# Homocitrulline

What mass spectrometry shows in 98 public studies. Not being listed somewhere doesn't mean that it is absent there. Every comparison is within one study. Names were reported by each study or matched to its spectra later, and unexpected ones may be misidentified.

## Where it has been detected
- blood plasma (Homo sapiens) | 19 studies
- blood serum (Homo sapiens) | 14 studies
- blood serum (Mus musculus) | 12 studies
- urine (Homo sapiens) | 8 studies
- blood plasma (Mus musculus) | 7 studies
- feces (Homo sapiens) | 4 studies
- liver (Mus musculus) | 4 studies
- feces (Mus musculus) | 3 studies
- blood plasma (Bos taurus) | 2 studies
- breast milk (Homo sapiens) | 2 studies
- gastrocnemius muscle (Mus musculus) | 2 studies
- quadriceps muscle (Mus musculus) | 2 studies
- brain (Mus musculus) | 2 studies
- blood serum (Rattus norvegicus) | 2 studies
- blood serum (Sus scrofa) | 2 studies
- blood serum (Capra hircus) | 1 study
- feces (Felis catus) | 1 study
- cecum (Gallus gallus) | 1 study
- HEK293 cells (Homo sapiens) | 1 study
- bronchial epithelial lining fluid (Homo sapiens) | 1 study
- sputum (Homo sapiens) | 1 study
- PC-3M cells (Homo sapiens) | 1 study
- patient-derived xenograft tumor (Homo sapiens with Mus musculus) | 1 study
- meconium (Homo sapiens) | 1 study
- MDA-MB-231 cells (Homo sapiens) | 1 study
- pancreas (Homo sapiens) | 1 study
- Panc 10.05 cells (Homo sapiens) | 1 study
- kidney (Mus musculus) | 1 study
- lung (Mus musculus) | 1 study
- lens (Mus musculus) | 1 study
- lens fiber cells (Mus musculus) | 1 study
- epididymal white adipose tissue (Mus musculus) | 1 study
- skeletal muscle (Mus musculus) | 1 study
- visceral white adipose tissue (Mus musculus) | 1 study
- prostate (Mus musculus) | 1 study
- placenta (Mus musculus) | 1 study
- fetal serum (Mus musculus) | 1 study
- cecal contents (Mus musculus) | 1 study
- cerebral cortex (Mus musculus) | 1 study
- heart (Mus musculus) | 1 study
- cecal content (Rattus norvegicus) | 1 study
- urine (Rattus norvegicus) | 1 study
- blood plasma (Rattus norvegicus) | 1 study
- blood plasma (Sus scrofa) | 1 study
- heart (Sus scrofa) | 1 study
- supragingival dental plaque (microbial community with Homo sapiens) | 1 study

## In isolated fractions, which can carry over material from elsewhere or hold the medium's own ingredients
- cultured cells, culture medium (Enterococcus faecalis) | 1 study
- cultured cells, culture medium (Klebsiella aerogenes) | 1 study
- cultured cells, culture medium (Morganella morganii) | 1 study
- cultured cells, culture medium (Proteus mirabilis) | 1 study
- cultured cells, culture medium (Providencia stuartii) | 1 study
- cultured cells, culture medium (Staphylococcus aureus) | 1 study

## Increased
- carbapenem-susceptible K. pneumoniae sepsis vs culture-negative sepsis — serum of adult sepsis patients — 1.8-fold (n=15)
- KMT9α siRNA knockdown vs control siRNA (72 h) — human PC-3M prostate cancer cells — 2.1-fold (n=6)
- ultra-processed diet vs unprocessed diet (2 weeks each, crossover) — urine (spot and 24-h) of adults in an inpatient feeding trial — 1.8-fold (n=20)

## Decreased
- PCOS vs no PCOS, both with term delivery — mid-trimester blood plasma of pregnant women — 1.7-fold (n=34)
- acute GvHD onset vs no GvHD, both after allogeneic stem cell transplant — EDTA blood plasma of adults — 2.3-fold (n=12)
- transplant recipients without GvHD (day 90) vs healthy sibling donors — EDTA blood plasma of adults — 1.6-fold (n=31)
- transplant recipients at acute GvHD onset vs healthy sibling donors — EDTA blood plasma of adults — 3.8-fold (n=12)
- high-fat diet vs standard diet, NQO1 transgenic — blood serum of adult male C57BL/6J mice — 2.5-fold (n=5)
- postnatal day 56 vs postnatal day 21, vehicle-treated — mid-brain segment including basal ganglia of C57BL/6 mice — 3.6-fold (n=6)
- antibiotic treatment vs untreated — feces of female C57BL/6J mice — 6.5-fold (n=8)
- postnatal day 3 vs embryonic day 18 — lenses of wild-type C57BL/6J mice — 6.1-fold (n=4)
- high-fat diet vs standard diet, wild type — liver of adult male C57BL/6J mice — 2.8-fold (n=5)
- high-fat diet vs standard diet, NQO1 transgenic — liver of adult male C57BL/6J mice — 2.4-fold (n=5)
- high-fat diet vs standard diet, wild type — skeletal muscle of adult male C57BL/6J mice — 1.9-fold (n=5)
- high-fat diet vs standard diet, NQO1 transgenic — visceral white adipose tissue of adult male C57BL/6J mice — 2.7-fold (n=5)